TG 47:0

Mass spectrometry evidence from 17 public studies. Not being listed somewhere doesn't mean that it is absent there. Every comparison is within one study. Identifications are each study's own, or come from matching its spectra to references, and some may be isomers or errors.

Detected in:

blood plasma (Homo sapiens) [4 studies]
blood serum (Homo sapiens) [2 studies]
whole body (Anopheles coluzzii with Plasmodium falciparum) [1 study]
young adult (Caenorhabditis elegans) [1 study]
peripheral blood mononuclear cells (Homo sapiens) [1 study]
breast cancer cell lines (Homo sapiens) [1 study]
urine (Homo sapiens) [1 study]
breast milk (Homo sapiens) [1 study]
esophageal squamous cell carcinoma cells (Homo sapiens) [1 study]
OVCAR-8 cells (Homo sapiens) [1 study]
monocyte-derived macrophages (Homo sapiens with Mycobacterium tuberculosis) [1 study]
ovary (Mytilus edulis) [1 study]
testis (Mytilus edulis) [1 study]

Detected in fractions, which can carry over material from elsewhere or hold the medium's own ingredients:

skin surface, fingerprint residue (Homo sapiens) [1 study]